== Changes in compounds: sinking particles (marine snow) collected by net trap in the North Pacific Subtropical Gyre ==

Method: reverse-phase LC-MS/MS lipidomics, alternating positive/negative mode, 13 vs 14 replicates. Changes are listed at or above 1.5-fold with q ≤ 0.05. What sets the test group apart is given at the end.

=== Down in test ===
19'-Butanoyloxyfucoxanthin: 7.1-fold, 9/9 agree, q=6e-05; Coenzyme Q9: 6.8-fold, 9/9 agree, q=0.005; 19'-Hexanoyloxyfucoxanthin: 6-fold, 9/9 agree, q=6e-05; Behenic acid: 4-fold, 9/9 agree, q=0.003; Tricosanoic acid: 3.9-fold, 9/9 agree, q=0.005; Pheophytin a: 3.9-fold, 9/9 agree, q=0.004; Arachidic acid: 3.8-fold, 9/9 agree, q=0.03; Heneicosanoic acid: 3.7-fold, 9/9 agree, q=0.005; Fucoxanthin: 3.5-fold, 3/3 agree, q=0.0001; Chlorophyll a: 3.3-fold, 3/3 agree, q=0.0001; Alloxanthin: 3.2-fold, 9/9 agree, q=0.01; Chlorophyll b: 3.1-fold, 9/9 agree, q=0.0002; Lignoceric acid: 2.9-fold, 8/9 agree, q=0.01; Coenzyme Q8: 2.8-fold, 3/3 agree, q=0.004; Divinyl chlorophyll a: 2.3-fold, 3/3 agree, q=0.004; Astaxanthin: 2.3-fold, 9/9 agree, q=0.03; Pentadecanoic acid: 1.9-fold, 3/3 agree, q=0.01; Myristic acid: 1.9-fold, 3/3 agree, q=0.004.

The two groups: 300 m vs 150 m depth. Sinking particles were collected with net traps at several depths below a decaying phytoplankton bloom in the North Pacific Subtropical Gyre. This comparison sets particles caught at 300 m against particles caught at 150 m. As particles sink, bacteria and zooplankton consume and degrade them, so labile compounds are expected to be lost with depth. Lipids were profiled by reverse-phase LC-MS and annotated by mass, retention time and fragmentation.

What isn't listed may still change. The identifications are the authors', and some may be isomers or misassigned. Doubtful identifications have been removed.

Photosynthetic pigments are consistently lower at 300 m. These include chlorophylls a and b, divinyl chlorophyll a (a Prochlorococcus marker), pheophytin a, fucoxanthin and its 19'-acyloxy derivatives, and alloxanthin. This fits the breakdown of fresh phytoplankton material as particles sink. The traps sampled a bloom in decline over time, so depth differences may also reflect changes in what was sinking from the surface, and the values are peak areas, not fluxes normalized to trap area.